## Epigallocatechin

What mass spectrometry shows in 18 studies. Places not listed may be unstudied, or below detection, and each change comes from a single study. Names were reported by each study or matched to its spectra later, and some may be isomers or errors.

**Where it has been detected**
leaf (Camellia sinensis)  2 studies
wine (Vitis vinifera)  2 studies
bark (Acacia mearnsii)  1 study
leaf (Ginkgo biloba)  1 study
grain (Hordeum vulgare)  1 study
shoot (Lotus uliginosus)  1 study
needle (Pinus nigra)  1 study
callus (Rhododendron bailiense)  1 study
berry (Ribes nigrum)  1 study
bark (Salix integra)  1 study
bark (Salix miyabeana)  1 study
bark (Salix × jiangsuensis)  1 study
seed (Ulmus parvifolia)  1 study
seed (Vicia faba)  1 study
grape juice (Vitis labrusca)  1 study
leaf (Vitis vinifera)  1 study
berry (Vitis vinifera)  1 study

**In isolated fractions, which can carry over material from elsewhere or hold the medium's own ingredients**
fruit, extracellular vesicles (Hippophae rhamnoides)  1 study

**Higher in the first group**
24 °C vs 18 °C, both under natural long day, in ripe berries of blackcurrant (Ribes nigrum cv. Narve Viking): 1.9-fold (n=4)

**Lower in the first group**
light (14 h light/10 h dark, 40 days) vs continuous darkness, in seedling-derived callus of Rhododendron bailiense: 47-fold (n=6)
45 vs 30 days after anthesis, grain cultivar QiDou No.2, in developing seeds of Vicia faba: 230-fold (n=6)
45 vs 30 days after anthesis, vegetable cultivar TongCanXian No.7, in developing seeds of Vicia faba: 450-fold (n=6)